== Resveratrol ==

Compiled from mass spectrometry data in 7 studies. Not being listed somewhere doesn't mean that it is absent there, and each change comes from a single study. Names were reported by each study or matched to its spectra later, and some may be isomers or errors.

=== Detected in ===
• leaf (Vitis vinifera): 2 studies
• wine (Vitis vinifera): 1 study
• cane (Vitis vinifera): 1 study
• berry (Vitis vinifera): 1 study

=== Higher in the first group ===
• blood of hairless mice | resveratrol on dorsal skin (4 h) vs control | 77x (n=3)
• myotubes differentiated in culture from mouse C2C12 myoblasts | 20 µM resveratrol (4 h) vs untreated | 37x (n=3)
• myotubes differentiated in culture from mouse C2C12 myoblasts | 200 µM resveratrol (4 h) vs untreated | 9600x (n=3)

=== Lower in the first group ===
• leaves of field-grown Vitis vinifera 'Malvasia Fina' vines | esca asymptomatic leaves vs healthy vines | 1.8x (n=6)
• experimental Cabernet Sauvignon red wines from Chilean vineyards | super-premium vs standard quality wines | 1.8x (n=7)